**SHexCer 42:1;O2**

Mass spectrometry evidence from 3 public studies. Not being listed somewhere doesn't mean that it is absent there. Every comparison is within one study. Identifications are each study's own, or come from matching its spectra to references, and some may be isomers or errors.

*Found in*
- corpus callosum (Homo sapiens)	1 study
- trigeminal nerve (Mus musculus)	1 study
- skin (Mus musculus)	1 study